N-acyl amino acids identified in Clostridioides difficile spent culture medium

Clostridioides difficile was grown anaerobically for three days in brain heart infusion medium supplemented with stable isotope-labeled phenylalanine, tryptophan or tyrosine, and the cell-free broth was analysed by reverse-phase LC-MS. The labels distinguish compounds made by the bacterium from those already in the medium. Through Stickland fermentation, C. difficile deaminates amino acids to acids such as isocaproic acid (from leucine) and phenylacetic acid (from phenylalanine), which can then be linked to other amino acids as N-acyl amino acids.

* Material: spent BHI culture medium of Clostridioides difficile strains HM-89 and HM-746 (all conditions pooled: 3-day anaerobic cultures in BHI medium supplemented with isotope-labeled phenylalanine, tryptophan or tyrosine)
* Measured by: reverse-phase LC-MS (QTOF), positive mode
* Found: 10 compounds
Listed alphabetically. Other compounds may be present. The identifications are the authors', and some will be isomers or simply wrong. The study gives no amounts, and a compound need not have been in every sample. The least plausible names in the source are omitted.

* Isocaproylarginine
* Isocaproylhistidine
* Isocaproyllysine
* Isocaproyltyrosine
* N-Phenylacetylphenylalanine
* Phenylacetylarginine
* Phenylacetyllysine
* Phenylacetylmethionine
* Phenylacetyltryptophan
* Phenylacetyltyrosine

Every compound listed is an amino acid carrying either an isocaproyl or a phenylacetyl group, both acyl donors derived from Stickland metabolism. The amino acid partners span aromatic (tyrosine, tryptophan, phenylalanine), basic (arginine, lysine, histidine) and sulfur-containing (methionine) residues.